## SM 18:0;O2/16:1

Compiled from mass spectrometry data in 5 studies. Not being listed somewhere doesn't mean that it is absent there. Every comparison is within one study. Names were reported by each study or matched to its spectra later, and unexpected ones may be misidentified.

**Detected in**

- skeletal muscle (Capra hircus) | 1 study
- blood plasma (Homo sapiens) | 1 study
- blood serum (Homo sapiens) | 1 study
- blood serum (Mus musculus) | 1 study
- liver (Mus musculus) | 1 study